Serum metabolites of male C57BL/6 mice on a low-fat diet (GC-TOF-MS)

Male C57BL/6 mice were fed a low-fat control diet for eight weeks and received a daily saline gavage, which made them the lean reference group in a study of fungal polysaccharides from Auricularia auricula against diet-induced obesity. Blood serum was taken after a 12-hour fast. The serum was extracted with methanol, chemically derivatized and analysed by gas chromatography with time-of-flight mass spectrometry. This method suits small polar metabolites such as amino acids, organic acids, sugars and free fatty acids.

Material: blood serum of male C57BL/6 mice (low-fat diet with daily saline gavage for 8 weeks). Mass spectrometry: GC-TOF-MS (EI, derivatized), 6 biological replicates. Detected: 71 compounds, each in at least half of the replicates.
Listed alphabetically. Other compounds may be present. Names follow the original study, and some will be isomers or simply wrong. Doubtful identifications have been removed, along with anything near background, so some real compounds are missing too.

* 2-Hydroxybutyric acid
* 2-Oxoglutaric acid
* 3-Aminoisobutyric acid
* 3-Hydroxybutyric acid
* 3-Methyl-2-oxobutanoic acid
* 4-Hydroxyphenylacetic acid
* Alanine
* Arachidic acid
* Arachidonic acid
* Aspartic acid
* beta-Alanine
* Capric acid
* Caprylic acid
* Citric acid
* Citrulline
* Creatine
* Cysteine
* Cystine
* Ethanolamine
* Fumaric acid
* Gluconic acid
* Glucose
* Glutamic acid
* Glutamine
* Glyceric acid
* Glycerol
* Glycerol 1-phosphate
* Glycine
* Glycolic acid
* Heptadecanoic acid
* Hydroxyproline
* Inosine
* Isocitric acid
* Isoleucine
* Ketoleucine
* Lactic acid
* Lauric acid
* Leucine
* Linoleic acid
* Lysine
* Malic acid
* Mannose
* Methionine
* MG 16:0
* Monostearin
* myo-Inositol
* Myristic acid
* Oleic acid
* Ornithine
* Oxalic acid
* p-Cresol
* Palmitic acid
* Palmitoleic acid
* Phenylalanine
* Phosphate
* Phosphoethanolamine  detected in 5 of 6
* Pipecolic acid
* Proline
* Pyroglutamic acid
* Pyruvic acid
* Serine
* Stearic acid
* Succinic acid
* Taurine
* Threonic acid
* Threonine
* Tyrosine
* Uric acid
* Uridine
* Valine
* Xanthine

The compounds detected cover central metabolism: amino acids and their derivatives, glycolytic and TCA-cycle intermediates (lactate, pyruvate, citrate, succinate, fumarate, malate), free fatty acids and the ketone body 3-hydroxybutyrate, which fits a fasted state. Some compounds are mainly made by gut bacteria, such as p-cresol and 4-hydroxyphenylacetic acid. Their presence is a reminder that the serum metabolome partly reflects the intestinal microbiota.